Lanthionine

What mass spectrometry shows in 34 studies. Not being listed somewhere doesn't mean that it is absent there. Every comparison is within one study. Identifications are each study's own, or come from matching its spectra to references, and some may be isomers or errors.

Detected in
• blood plasma (Homo sapiens): 10 studies
• blood serum (Homo sapiens): 6 studies
• urine (Homo sapiens): 4 studies
• blood serum (Mus musculus): 4 studies
• head (Drosophila melanogaster): 2 studies
• brain (Mus musculus): 2 studies
• whole body (Drosophila melanogaster): 1 study
• HEK293 cells (Homo sapiens): 1 study
• Ramos cells (Homo sapiens): 1 study
• PC-3M cells (Homo sapiens): 1 study
• patient-derived xenograft tumor (Homo sapiens with Mus musculus): 1 study
• breast tumor (Homo sapiens): 1 study
• MCF-7 cells (Homo sapiens): 1 study
• blood plasma (Mus musculus): 1 study
• prostate (Mus musculus): 1 study
• fetal serum (Mus musculus): 1 study

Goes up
• human EDTA blood plasma from adults in HLA-identical sibling stem cell transplant pairs | transplant recipients without GVHD (day 90) vs healthy sibling donors | 2-fold (n=30)
• brain tissue (cortex, hippocampus and thalamus) of male C57BL/6J mice | stroke ipsilateral vs sham, 1 day | 1.7-fold (n=6)
• human Ramos Burkitt lymphoma cells | oligomycin (1 µM overnight) vs untreated, wild type | 1.8-fold (n=4)
• human Ramos Burkitt lymphoma cells | oligomycin (1 µM overnight) vs untreated, BCR knockout | 1.7-fold (n=4)

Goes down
• EDTA blood plasma of adults | transplant recipients without GvHD (day 90) vs healthy sibling donors | 1.5-fold (n=31)
• EDTA blood plasma of adults | transplant recipients at acute GvHD onset vs healthy sibling donors | 1.5-fold (n=12)
• heads of adult male Drosophila melanogaster (w1118CS) | high sugar diet (7 days) vs control diet, both refed with glucose | 3.2-fold (n=5)
• lenses of wild-type C57BL/6J mice | postnatal day 9 vs postnatal day 6 | 1.6-fold (n=4)
• human MCF-7 breast cancer cells | methylation-defective PKM2 (3RK) vs wild-type PKM2, both re-expressed in PKM2 knockout cells | 1.9-fold (n=4)
• dorsolateral prostate lobes of 24-week-old FVB mice | Hi-MYC vs wild type, both on control diet | 1.6-fold (n=6)
• dorsolateral prostate lobes of 24-week-old FVB mice | Hi-MYC vs wild type, both on high-fat diet | 2.5-fold (n=6)
• bodies (thorax and abdomen) of adult male Drosophila melanogaster (w1118CS) | high sugar diet (7 days) vs control diet, both refed with glucose | 2-fold (n=5)

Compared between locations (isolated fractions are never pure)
• brain tissue (cortex, hippocampus and thalamus) of male C57BL/6J mice | ipsilateral vs contralateral hemisphere, 1 day after stroke | 1.6-fold higher (n=7)